# Small molecules in developing grain of Sorghum bicolor cultivar BTx623, positive ion mode

Developing grains of BTx623, the white-grained, non-glutinous sorghum reference line, were harvested 32 days after flowering and flash-frozen. Extracts were analysed by reversed-phase liquid chromatography and high-resolution mass spectrometry in positive ion mode. Identifications rest on MS/MS matches to authentic standards.

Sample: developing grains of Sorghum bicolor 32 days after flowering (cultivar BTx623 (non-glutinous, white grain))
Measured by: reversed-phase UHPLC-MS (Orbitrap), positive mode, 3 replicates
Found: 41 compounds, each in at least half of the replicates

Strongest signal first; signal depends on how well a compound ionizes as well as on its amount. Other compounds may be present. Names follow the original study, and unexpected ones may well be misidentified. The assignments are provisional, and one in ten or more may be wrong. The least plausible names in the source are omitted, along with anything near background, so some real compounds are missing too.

1. LPC 18:2
2. LPC 16:0
3. Glutathione disulfide
4. LPC 18:1
5. Betaine
6. Trigonelline
7. Glutamic acid
8. Valine
9. Histidine
10. Adenine
11. Trehalose
12. 3'-AMP
13. LPC 18:0
14. Cytidine
15. Naringenin
16. Guanine
17. Guanosine
18. LPC 14:0
19. Phytosphingosine
20. GABA
21. Nicotinamide
22. Uracil
23. NAD+
24. Citrulline
25. Vanillic acid
26. 4-Hydroxybenzaldehyde
27. Pyridoxine
28. Abscisic acid
29. Luteolin
30. Vitexin
31. Epicatechin
32. UMP
33. gamma-Glu-Cys
34. 1-Methyladenosine
35. Asp-Leu
36. Asp-Phe
37. Ornithine
38. MG 18:1
39. Zeatin riboside
40. MG 16:0
41. Procyanidin B1

Lysophosphatidylcholines with 16- and 18-carbon chains lead the list. Next come glutathione disulfide and the osmolytes betaine and trigonelline, followed by glutamic acid and valine. Flavan-3-ols such as epicatechin and procyanidin B1 sit near the bottom of the list, which fits a white grain with little tannin.